== Triacylglycerol species in fasting human blood plasma after a day of carbohydrate-rich meals ==

Healthy adult volunteers ate a day of high-carbohydrate meals while drinking deuterium-labelled water, and gave a fasting blood sample the next morning. Plasma lipids were profiled by direct-infusion mass spectrometry, and triacylglycerols are reported by total acyl carbons and double bonds. The study asks whether triacylglycerols rich in 16- and 18-carbon saturated and monounsaturated fatty acids, which de novo lipogenesis makes from carbohydrate, are linked to fatty liver.

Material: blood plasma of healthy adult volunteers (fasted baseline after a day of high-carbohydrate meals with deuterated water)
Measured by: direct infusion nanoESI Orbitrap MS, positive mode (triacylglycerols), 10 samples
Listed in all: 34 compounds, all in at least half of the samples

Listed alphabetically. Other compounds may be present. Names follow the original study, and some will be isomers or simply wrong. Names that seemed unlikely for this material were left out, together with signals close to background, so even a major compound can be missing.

{"Compound": "TG 46:0", "Detected in": "5/10"}
{"Compound": "TG 46:1", "Detected in": "8/10"}
{"Compound": "TG 46:2", "Detected in": "7/10"}
{"Compound": "TG 48:0", "Detected in": "5/10"}
{"Compound": "TG 48:1", "Detected in": "10/10"}
{"Compound": "TG 48:2", "Detected in": "10/10"}
{"Compound": "TG 48:3", "Detected in": "10/10"}
{"Compound": "TG 48:4", "Detected in": "8/10"}
{"Compound": "TG 49:1", "Detected in": "10/10"}
{"Compound": "TG 49:2", "Detected in": "10/10"}
{"Compound": "TG 50:1", "Detected in": "10/10"}
{"Compound": "TG 50:2", "Detected in": "10/10"}
{"Compound": "TG 50:3", "Detected in": "10/10"}
{"Compound": "TG 50:4", "Detected in": "10/10"}
{"Compound": "TG 51:2", "Detected in": "10/10"}
{"Compound": "TG 51:3", "Detected in": "10/10"}
{"Compound": "TG 52:2", "Detected in": "10/10"}
{"Compound": "TG 52:3", "Detected in": "10/10"}
{"Compound": "TG 52:4", "Detected in": "10/10"}
{"Compound": "TG 52:5", "Detected in": "10/10"}
{"Compound": "TG 53:2", "Detected in": "10/10"}
{"Compound": "TG 53:3", "Detected in": "10/10"}
{"Compound": "TG 53:4", "Detected in": "10/10"}
{"Compound": "TG 54:2", "Detected in": "10/10"}
{"Compound": "TG 54:3", "Detected in": "10/10"}
{"Compound": "TG 54:4", "Detected in": "10/10"}
{"Compound": "TG 54:5", "Detected in": "10/10"}
{"Compound": "TG 54:6", "Detected in": "10/10"}
{"Compound": "TG 54:7", "Detected in": "10/10"}
{"Compound": "TG 56:4", "Detected in": "10/10"}
{"Compound": "TG 56:5", "Detected in": "10/10"}
{"Compound": "TG 56:6", "Detected in": "10/10"}
{"Compound": "TG 56:7", "Detected in": "10/10"}
{"Compound": "TG 56:8", "Detected in": "10/10"}

The species span 46 to 56 acyl carbons, with the even-carbon 50-, 52- and 54-carbon species expected to dominate plasma triacylglycerols. The odd-carbon species (49, 51 and 53 carbons) indicate minor odd-chain fatty acids. Each name is a sum composition, so it can cover several fatty-acid combinations.